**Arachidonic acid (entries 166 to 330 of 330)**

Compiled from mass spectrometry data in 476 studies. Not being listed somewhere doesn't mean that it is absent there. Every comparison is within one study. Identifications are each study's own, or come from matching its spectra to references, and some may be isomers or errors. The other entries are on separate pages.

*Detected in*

  BV-2 cells (Mus musculus) | 1 study
  frontal lobe (Mus musculus) | 1 study
  4T1 tumor (Mus musculus) | 1 study
  KPC cells (Mus musculus) | 1 study
  MSIE cells (Mus musculus) | 1 study
  MC3T3-E1 cells (Mus musculus) | 1 study
  intestine (Mus musculus) | 1 study
  colorectal tumor (Mus musculus) | 1 study
  lung (Mus musculus) | 1 study
  colonic contents (Mus musculus) | 1 study
  gut contents (Mus musculus) | 1 study
  intestinal contents (Mus musculus with Escherichia coli) | 1 study
  microglia (Mus musculus) | 1 study
  lens (Mus musculus) | 1 study
  lens fiber cells (Mus musculus) | 1 study
  epididymal white adipose tissue (Mus musculus) | 1 study
  skeletal muscle (Mus musculus) | 1 study
  visceral white adipose tissue (Mus musculus) | 1 study
  forebrain (Mus musculus with Toxoplasma gondii) | 1 study
  embryonic stem cells (Mus musculus) | 1 study
  bronchoalveolar lavage fluid (Mus musculus) | 1 study
  prostate (Mus musculus) | 1 study
  fetal serum (Mus musculus) | 1 study
  Th1 cells (Mus musculus) | 1 study
  bronchoalveolar lavage fluid (Mus musculus with Influenza A virus) | 1 study
  entorhinal cortex (Mus musculus) | 1 study
  primary visual cortex (Mus musculus) | 1 study
  embryonic fibroblasts (Mus musculus) | 1 study
  uterus (Mus musculus) | 1 study
  bone marrow-derived macrophages (Mus musculus) | 1 study
  macrophages (Mus musculus) | 1 study
  striatum (Mus musculus) | 1 study
  blood serum (Mus musculus with Babesia microti) | 1 study
  spleen (Mus musculus) | 1 study
  spleen (Mus musculus with Vibrio parahaemolyticus) | 1 study
  bone marrow stromal cells (Mus musculus) | 1 study
  bone marrow monocytes (Mus musculus) | 1 study
  Hoxb8-ER immortalized myeloid progenitors (Mus musculus) | 1 study
  blood serum (Oreochromis niloticus) | 1 study
  blood plasma (Oryctolagus cuniculus) | 1 study
  longissimus dorsi muscle (Oryctolagus cuniculus) | 1 study
  abdominal aorta (Oryctolagus cuniculus) | 1 study
  rumen contents (Ovis aries) | 1 study
  feces (Panthera tigris altaica) | 1 study
  hepatopancreas (Penaeus vannamei) | 1 study
  brain (Rattus norvegicus) | 1 study
  colon (Rattus norvegicus) | 1 study
  trigeminal nucleus caudalis (Rattus norvegicus) | 1 study
  hippocampus (Rattus norvegicus) | 1 study
  feces (Rattus norvegicus) | 1 study
  kidney (Rattus norvegicus) | 1 study
  gill (Scapharca subcrenata) | 1 study
  intestine (Seriola dumerili) | 1 study
  liver (Silurus meridionalis) | 1 study
  intestinal contents (Siniperca chuatsi) | 1 study
  embryo (Strongylocentrotus purpuratus) | 1 study
  biceps femoris muscle (Sus scrofa) | 1 study
  oocytes (Sus scrofa) | 1 study
  blood plasma (Sus scrofa) | 1 study
  feces (Sus scrofa) | 1 study
  Sertoli cells (Sus scrofa) | 1 study
  colon contents (Sus scrofa) | 1 study
  abdominal subcutaneous adipose tissue (Sus scrofa) | 1 study
  perivascular adipose tissue (Sus scrofa) | 1 study
  bone marrow adipose tissue (Sus scrofa) | 1 study
  mesenteric adipose tissue (Sus scrofa) | 1 study
  epicardial adipose tissue (Sus scrofa) | 1 study
  omental adipose tissue (Sus scrofa) | 1 study
  subcutaneous adipose tissue (Sus scrofa) | 1 study
  intermuscular adipose tissue (Sus scrofa) | 1 study
  mammary adipose tissue (Sus scrofa) | 1 study
  pericardial adipose tissue (Sus scrofa) | 1 study
  perirenal adipose tissue (Sus scrofa) | 1 study
  retroperitoneal adipose tissue (Sus scrofa) | 1 study
  spleen-associated adipose tissue (Sus scrofa) | 1 study
  placenta (Sus scrofa) | 1 study
  sausage (Sus scrofa) | 1 study
  heart (Sus scrofa) | 1 study
  immature Sertoli cells (Sus scrofa) | 1 study
  jejunal contents (Sus scrofa) | 1 study
  IPEC-J2 cells (Sus scrofa) | 1 study
  IPEC-J2 cells (Sus scrofa with Porcine epidemic diarrhea virus) | 1 study
  IPEC-J2 cells (Sus scrofa with Rotavirus A) | 1 study
  IPEC-J2 cells (Sus scrofa with Rotavirus A with Porcine epidemic diarrhea virus) | 1 study
  pupa (Telenomus remus) | 1 study
  seminal plasma (Tursiops truncatus) | 1 study
  kefir (microbial community with Bos taurus) | 1 study
  supragingival dental plaque (microbial community with Homo sapiens) | 1 study

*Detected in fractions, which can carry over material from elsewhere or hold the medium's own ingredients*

  cultured cells, culture medium (Acinetobacter lwoffii) | 1 study
  duodenum, mucus (Camelus bactrianus) | 1 study
  jejunum, mucus (Camelus bactrianus) | 1 study
  ileum, mucus (Camelus bactrianus) | 1 study
  Ect1/E6E7 cells, culture medium (Homo sapiens) | 1 study
  Ect1/E6E7 cells, culture medium (Homo sapiens with Acinetobacter lwoffii) | 1 study
  platelets, releasate (Homo sapiens) | 1 study
  gastric cancer organoids, culture medium (Homo sapiens) | 1 study
  proximal colon, mucus (Mus musculus) | 1 study
  mid colon, mucus (Mus musculus) | 1 study
  distal colon, mucus (Mus musculus) | 1 study
  cultured cells, culture medium (Trypanosoma congolense) | 1 study
  culture medium (Trypanosoma congolense) | 1 study

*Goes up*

  culture medium conditioned by mouse 3T3-derived cancer-associated adipocytes after co-culture with EO771 breast cancer cells; Zeb1 off vs Zeb1 on: 1.6-fold (n=3)
  blood plasma of 40-week-old rats; spontaneously hypertensive rats vs Wistar-Kyoto rats: 1.7-fold (n=6)
  human EDTA blood plasma from adults in HLA-identical sibling stem cell transplant pairs; transplant recipients at acute GVHD onset vs healthy sibling donors: 1.6-fold (n=26)
  blood serum from adult women; COVID-19 vs healthy, in women: 2-fold (n=10)
  blood serum from adult men; COVID-19 vs healthy, in men: 2.3-fold (n=10)
  brain of ICR mice; Coxsackievirus A6 infection (5 dpi) vs uninfected: 1.9-fold (n=6)
  bronchoalveolar lavage fluid of C57BL/6 mice; influenza X31 infection (day 3) vs mock: 4.1-fold (n=10)
  bronchoalveolar lavage fluid of C57BL/6 mice; influenza X31 infection (day 7) vs mock: 3.1-fold (n=10)
  bronchoalveolar lavage fluid of C57BL/6 mice; influenza PR8 infection, 200 PFU (day 3) vs mock: 2.5-fold (n=10)
  bronchoalveolar lavage fluid of C57BL/6 mice; influenza PR8 infection, 200 PFU (day 7) vs mock: 3.6-fold (n=10)
  bronchoalveolar lavage fluid of C57BL/6 mice; influenza PR8 infection, 200 PFU (day 11) vs mock: 1.9-fold (n=10)
  bronchoalveolar lavage fluid of C57BL/6 mice; influenza PR8 infection (19 days) vs mock (PBS, 19 days): 1.9-fold (n=4)
  bronchoalveolar lavage fluid of C57BL/6 mice; influenza PR8 infection (6 days) vs mock (PBS, 19 days): 4.6-fold (n=4)
  bronchoalveolar lavage fluid of C57BL/6 mice; influenza PR8 infection (9 days) vs mock (PBS, 19 days): 3.2-fold (n=4)
  bronchoalveolar lavage fluid of C57BL/6 mice; influenza PR8 infection (11 days) vs mock (PBS, 19 days): 2.3-fold (n=4)
  bronchoalveolar lavage fluid of C57BL/6 mice; influenza PR8 infection (day 3) vs PBS mock: 2.3-fold (n=5)
  bronchoalveolar lavage fluid of C57BL/6 mice; influenza PR8 infection (day 6) vs PBS mock: 5.5-fold (n=5)
  bronchoalveolar lavage fluid of C57BL/6 mice; influenza PR8 infection (day 9) vs PBS mock: 7.2-fold (n=5)
  bronchoalveolar lavage fluid of C57BL/6 mice; influenza PR8 infection (day 11) vs PBS mock (day 11): 3-fold (n=5)
  bronchoalveolar lavage fluid of C57BL/6 mice; influenza X31 day 3 vs mock (PBS, day 13): 5.5-fold (n=4)
  bronchoalveolar lavage fluid of C57BL/6 mice; influenza X31 day 5 vs mock (PBS, day 13): 7.4-fold (n=4)
  bronchoalveolar lavage fluid of C57BL/6 mice; influenza X31 day 7 vs mock (PBS, day 13): 6-fold (n=4)
  bronchoalveolar lavage fluid of C57BL/6 mice; influenza X31 day 10 vs mock (PBS, day 13): 2.1-fold (n=4); this study has 4 more such comparisons
  colonic contents of mice; antibiotic cocktail vs none, both with DHA: 2.7-fold (n=6)
  colonic contents of mice; vancomycin vs none, both with DHA: 1.8-fold (n=6)
  feces of mice; high-fat diet vs control diet: 2.4-fold (n=3)
  feces of pet cats; alimentary small cell lymphoma vs healthy: 4.8-fold (n=11)
  human feces; infants vs their mothers: 2.7-fold (n=65)
  human feces; inflammatory bowel disease vs healthy controls: 6.6-fold (n=43)
  resected lung tissue from patients with early-stage lung adenocarcinoma; early-stage lung adenocarcinoma tumour vs paired normal adjacent tissue: 1.5-fold (n=65)
  immortalized mouse small intestinal epithelial (MSIE) cells; 2 mM butyrate (2 days) vs untreated: 1.8-fold (n=4)
  placenta of mouse embryos in late gestation; embryonic day 19.5 vs 15.5: 1.8-fold (n=6)
  supernatant (releasate) of washed platelets isolated from blood of healthy human donors; thrombin 1 U/ml (5 min) vs unstimulated: 48-fold (n=5)
  supernatant (releasate) of washed platelets isolated from blood of healthy human donors; collagen-related peptide 1 µg/ml (5 min) vs unstimulated: 26-fold (n=5)
  supernatant (releasate) of washed platelets isolated from blood of healthy human donors; collagen-related peptide 5 µg/ml (5 min) vs unstimulated: 61-fold (n=5)
  dorsolateral prostate lobes of 24-week-old FVB mice; Hi-MYC vs wild type, both on control diet: 5.6-fold (n=6)
  dorsolateral prostate lobes of 24-week-old FVB mice; Hi-MYC vs wild type, both on high-fat diet: 7.2-fold (n=6)
  skin biopsies from the lower leg of older human adults; acute wound edge day 7 vs unwounded skin: 2.8-fold (n=13)
  skin biopsies from the lower leg of older human adults; acute wound edge day 7 vs day 1: 3.3-fold (n=13)
  skin biopsies from the lower leg of older human adults; chronic venous ulcer edge vs unwounded skin: 2.4-fold (n=9)

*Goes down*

  culture medium conditioned by mouse 3T3-derived cancer-associated adipocytes after co-culture with EO771 breast cancer cells; FATP1 inhibitor vs no inhibitor, both with Zeb1 off: 1.9-fold (n=3)
  abdominal aorta of New Zealand white rabbits; balloon-injury atherosclerosis vs sham operation: 2-fold (n=6)
  blood plasma of male obese cynomolgus monkeys fed a NASH-inducing diet; DT-109 vs vehicle, both on NASH diet: 2-fold (n=5)
  human blood serum; non-functioning pituitary neuroendocrine tumor vs healthy: 1.5-fold (n=17)
  portal vein serum of mice with western diet-induced MASH; constant light vs normal light, both on a Western diet: 1.7-fold (n=6)
  human serum; chronic kidney disease vs healthy: 2.3-fold (n=9)
  serum of Sprague-Dawley rats; forced-swimming fatigue vs normal control: 1.7-fold (n=3)
  human blood serum; liver cirrhosis vs healthy: 1.9-fold (n=26)
  serum of female BALB/c mice; Babesia microti infection, 9 days vs non-infected: 1.8-fold (n=8)
  feces of human infants at risk of allergy; 6 months vs baseline (under 16 weeks), vaginally delivered non-allergic infants: 1.8-fold (n=39)
  feces of human infants at risk of allergy; 12 months vs 6 months, vaginally delivered non-allergic infants: 2.4-fold (n=39)
  feces of male BALB/c mice; paeonol 50 mg/kg vs vehicle, both with 3% DSS colitis: 3.1-fold (n=7)
  feces of male BALB/c mice; paeonol 100 mg/kg vs vehicle, both with 3% DSS colitis: 5.7-fold (n=8)
  feces of male BALB/c mice; sulfasalazine 500 mg/kg vs vehicle, both with 3% DSS colitis: 2.4-fold (n=8)
  left ventricular myocardium of male C57BL/6J mice; myocardial ischemia-reperfusion (infarct border zone) vs sham: 2-fold (n=8)
  whey of UHT cow milk fermented with kefir grains at 25 °C; 12 h kefir fermentation vs unfermented milk (0 h): 1.5-fold (n=4)
  surgically resected human kidney tissue from clear cell renal cell carcinoma patients; ccRCC tumour vs adjacent normal kidney: 2.4-fold (n=11)
  kidney of adult male C57BL/6 mice; unilateral ischemia-reperfusion vs sham surgery (day 10): 1.6-fold (n=4)
  liver of mouse embryos in late gestation; embryonic day 19.5 vs 15.5: 4.5-fold (n=6)
  human NCI-H2452 pleural mesothelioma cells; NF2 knockout vs control sgRNA: 1.9-fold (n=6)
  pancreatic tissue from patients with pancreatic ductal adenocarcinoma; PDAC tumor vs non-tumor pancreatic tissue: 3.4-fold (n=33)
  mouse RAW 264.7 macrophage cells; LPS (1 µg/ml, 24 h) vs vehicle: 4.6-fold (n=7)
  preservative-free low-temperature pork sausage in natural porcine casing; storage at 20 °C for 12 days vs day 0: 1.6-fold (n=6)

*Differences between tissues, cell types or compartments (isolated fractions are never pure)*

  Camelus bactrianus mucus; ileal vs duodenal Peyer's patches: 3.8-fold higher (n=6)